# Liver polar metabolites in mild to moderate hepatic steatosis versus healthy liver in laying hens (Gallus gallus)

In 90-week-old Rhode Island Red hens from a single caged population, liver histology was used to grade fat accumulation. Here, birds with mild to moderate steatosis (10–50% of liver area occupied by lipid droplets) are compared with birds whose livers had almost no droplets. Polar metabolites were measured by targeted HILIC LC-MS/MS.

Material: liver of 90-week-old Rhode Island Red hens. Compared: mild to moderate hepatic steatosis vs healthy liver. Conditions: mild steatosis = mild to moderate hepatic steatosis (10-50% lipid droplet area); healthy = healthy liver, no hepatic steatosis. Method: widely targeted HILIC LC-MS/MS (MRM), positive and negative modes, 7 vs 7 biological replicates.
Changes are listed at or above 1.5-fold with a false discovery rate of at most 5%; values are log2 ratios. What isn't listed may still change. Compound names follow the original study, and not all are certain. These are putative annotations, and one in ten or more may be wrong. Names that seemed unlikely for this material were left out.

Of 158 compounds compared, 9 were higher and 13 lower in “mild steatosis” than in “healthy”.

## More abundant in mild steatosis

| Molecule | Log2 ratio | Consistent replicates | q |
| --- | --- | --- | --- |
| gamma-Glu-Gln | +2.1 | 7/7 | 0.007 |
| Gly-Pro | +1.5 | 7/7 | 0.03 |
| PC 16:0_18:2 | +1.3 | 7/7 | 0.01 |
| Tryptophan | +1.3 | 7/7 | 0.0008 |
| Asp-Val | +1.2 | 7/7 | 0.01 |
| Asp-Leu | +1.2 | 7/7 | 0.007 |
| Asp-Ile | +1.0 | 7/7 | 0.03 |
| Asn-Pro | +1.0 | 7/7 | 0.03 |
| Asp-Gly | +0.8 | 7/7 | 0.008 |

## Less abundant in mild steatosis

| Name | Log2 ratio | Consistent replicates | q |
| --- | --- | --- | --- |
| UDP-glucuronic acid | -3.0 | 7/7 | 0.007 |
| CAR 4:0 | -3.0 | 7/7 | 0.0008 |
| CDP-choline | -1.9 | 7/7 | 0.03 |
| Xanthosine | -1.6 | 7/7 | 0.03 |
| CAR 2:0 | -1.4 | 7/7 | 0.007 |
| GMP | -1.4 | 7/7 | 0.02 |
| CMP | -1.3 | 7/7 | 0.008 |
| Glutathione disulfide | -1.0 | 7/7 | 0.01 |
| 2-Aminoadipic acid | -1.0 | 7/7 | 0.03 |
| Guanosine | -0.9 | 7/7 | 0.04 |
| ADP | -0.7 | 7/7 | 0.03 |
| Asp-Arg | -0.7 | 7/7 | 0.02 |
| AMP | -0.6 | 7/7 | 0.04 |

UDP-glucuronic acid and butyrylcarnitine (CAR 4:0) fall most, and nucleotides including GMP, CMP, ADP and AMP are also lower in the fatty livers. Rises are led by gamma-Glu-Gln and Gly-Pro, with PC 16:0_18:2, tryptophan and several short Asp- and Asn-containing dipeptides also higher. Because fatty tissue carries extra lipid per gram, some decreases in water-soluble compounds may partly reflect dilution.